## Bile acids in jejunal contents of PEDV-infected neonatal piglets

Jejunal contents were taken from neonatal piglets infected with porcine epidemic diarrhea virus (PEDV), an enteric coronavirus that damages the small-intestinal epithelium and disturbs the gut microbiota. Bile acids were measured by targeted LC-MS/MS. Pigs make hyocholic acid as a major primary bile acid alongside chenodeoxycholic acid, and gut bacteria deconjugate and further modify these.

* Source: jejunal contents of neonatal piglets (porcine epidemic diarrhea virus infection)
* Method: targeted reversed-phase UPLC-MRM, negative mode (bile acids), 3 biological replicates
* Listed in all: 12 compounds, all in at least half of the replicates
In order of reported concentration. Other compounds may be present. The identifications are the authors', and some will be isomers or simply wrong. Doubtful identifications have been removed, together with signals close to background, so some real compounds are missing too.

* Hyocholic acid
* Chenodeoxycholic acid
* Tauroursodeoxycholic acid
* Cholic acid
* Glycocholic acid
* Glycohyocholic acid
* Glycochenodeoxycholic acid
* Taurocholic acid
* Deoxycholic acid
* Taurolithocholic acid
* Taurochenodeoxycholic acid
* Glycodeoxycholic acid

Unconjugated hyocholic and chenodeoxycholic acid dominate the profile, and glycine- and taurine-conjugated forms are minor.